Lipids of human primary triple-negative breast cancer xenograft tissue slices cultured ex vivo: day 9 versus day 2

A human primary triple-negative breast cancer, grown first as a patient-derived xenograft in mice, was cut into 500 µm slices. The slices were cultured on an orbital shaker in RPMI medium with 10% fetal bovine serum, with the medium renewed every two days. Serum-supplemented medium provides relatively little lipid compared with blood. Slices harvested after two and nine days of culture were profiled by reversed-phase LC-MS in negative ion mode.

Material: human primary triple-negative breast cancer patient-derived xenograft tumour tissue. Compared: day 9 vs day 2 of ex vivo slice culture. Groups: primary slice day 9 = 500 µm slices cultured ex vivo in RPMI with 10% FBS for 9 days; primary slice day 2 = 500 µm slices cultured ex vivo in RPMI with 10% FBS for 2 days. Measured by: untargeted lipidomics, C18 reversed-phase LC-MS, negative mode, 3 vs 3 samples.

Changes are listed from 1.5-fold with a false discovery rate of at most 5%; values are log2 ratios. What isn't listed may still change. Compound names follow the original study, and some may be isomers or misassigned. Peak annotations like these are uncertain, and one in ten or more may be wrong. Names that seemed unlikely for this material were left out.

Of 141 compounds tested, 1 was higher and 3 lower in “primary slice day 9” than in “primary slice day 2”.

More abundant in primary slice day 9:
{"metabolite": "PG 18:1_22:6", "log2_fold_change": "+1.2", "same_direction_in": "3/3"}

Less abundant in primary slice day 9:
{"name": "PI 18:0_22:4", "log2_fold_change": -1.5, "same_direction_in": "3/3"}
{"name": "PI 18:0_22:6", "log2_fold_change": -1.2, "same_direction_in": "3/3"}
{"name": "PI 16:0_20:4", "log2_fold_change": -1.0, "same_direction_in": "3/3"}

Few lipids pass the test for a difference between the two time points. Phosphatidylinositols carrying polyunsaturated chains (22:4, 22:6 and 20:4) fall, while PG 18:1_22:6 rises. All replicates derive from a single patient's xenograft line, so they are repeats of one tumour rather than of different patients.